== Metabolites identified in human stool from calcium oxalate stone formers and controls by positive-mode LC-MS ==

Adults with recurrent or first-episode calcium oxalate kidney stones, and matched adults without stones, gave stool samples. These were extracted with methanol and analysed by untargeted reverse-phase LC-MS in positive ion mode, and the compounds named here were detected across all groups together. Faecal metabolites reflect host secretions, gut bacterial metabolism, and food and medicines.

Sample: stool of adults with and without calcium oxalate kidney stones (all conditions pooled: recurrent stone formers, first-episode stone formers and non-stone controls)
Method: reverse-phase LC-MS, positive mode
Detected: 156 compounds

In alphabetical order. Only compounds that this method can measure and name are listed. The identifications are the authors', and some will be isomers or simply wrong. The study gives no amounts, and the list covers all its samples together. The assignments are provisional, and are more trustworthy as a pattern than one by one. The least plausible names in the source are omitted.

1-Methyladenosine; 1-Methylxanthine; 12-Ketolithocholic acid; 2-Methylbutyrylcarnitine; 3-Methylhistidine; 4-Guanidinobutanoic acid; 5'-Methylthioadenosine; 5-Aminopentanoic acid.
5-Hydroxyindoleacetic acid; 5-Hydroxylysine; 6,7,4'-Trihydroxyisoflavone; 7-Methylguanine; Acetaminophen; Adenosine; Agmatine; Ala-Leu.
Ala-Pro; Ala-Val; Arabinose; Arginine; Cadaverine; CAR 10:0; CAR 12:0; CAR 14:0.
CAR 16:0; CAR 16:1; CAR 18:0; CAR 18:1; CAR 18:2; CAR 2:0; CAR 4:0; CAR 8:0.
Carnitine; Choline; Citrulline; Creatine; Creatinine; Deoxyadenosine; Deoxycarnitine; Deoxycytidine.
Dimethylglycine; Equol; Ethylmalonic acid; FA 20:3; Fructoselysine; gamma-Glu-Glu; gamma-Glu-Gly; gamma-Glu-Val.
Gln-Pro; Gln-Thr; Glu-Pro; Glutamine; Glutaminylglutamic acid; Gly-Gln; Gly-Leu; Gly-Val.
Glycerophosphocholine; Guanidoacetic acid; His-Gln; His-Pro; His-Trp; Histamine; Homoarginine; Hyp-Ile.
Ile-Pro; Imidazolepropionic acid; Indole; Indole-3-acetic acid; Indole-3-propionic acid; Kynurenic acid; Leu-Ala; Leu-Arg.
Leu-Phe; Leu-Val; Leucine; Linoleamide; LPC 15:0; LPC 16:0; LPC 16:1; LPC 18:0.
LPC 18:1; LPC 18:2; LPC 20:4; LPE 16:0; LPE 16:1; LPE 20:4; Lys-Gln; Lys-Lys.
Lys-Phe; Lys-Pro; Lysine; Maltotriose; Methionine; MG 16:0; MG 18:0; MG 18:1.
MG 18:2; N-Acetylarginine; N-Acetylasparagine; N-Acetylglutamine; N-Acetyllysine; N-Acetylproline; N-Acetylputrescine; N-Acetyltryptophan.
N8-Acetylspermidine; O-Desmethylangolensin; Oleoyl ethanolamide; Pantothenic acid; Phe-Ala; Phe-Arg; Phe-Phe; Phe-Pro.
Phe-Ser; Phenethylamine; Phenylalanine; Picolinic acid; Pimelic acid; Pipecolic acid; Piperine; Pro-Arg.
Pro-Hyp; Pro-Pro; Pro-Tyr; Pyridoxamine; Rhamnose; Riboflavin; Ser-Glu; Ser-Met.
Ser-Pro; Ser-Val; Soyasapogenol B; Spermidine; Sphinganine; Stachydrine; Stercobilin; Succinic acid.
Taurodeoxycholic acid; Thiamine; Thr-Arg; Thr-Lys; Thr-Met; Thr-Pro; Thr-Tyr; Thr-Val.
Threonine; Thymidine; Tryptophan; Tyr-Tyr; Tyr-Val; Tyrosine; Urobilinogen; Val-Gln.
Val-His; Val-Lys; Val-Phe; Val-Val.

Bacterial products are well represented, among them the polyamines cadaverine and spermidine, agmatine, the tryptophan derivatives indole, indole-3-propionic acid and indole-3-acetic acid, and the isoflavone metabolites equol and O-desmethylangolensin. A series of acylcarnitines and many short peptides also appear. Dietary and drug-derived compounds such as piperine, soyasapogenol B and acetaminophen appear as well, and sugar and peptide isomers may not be distinguished reliably in an untargeted survey.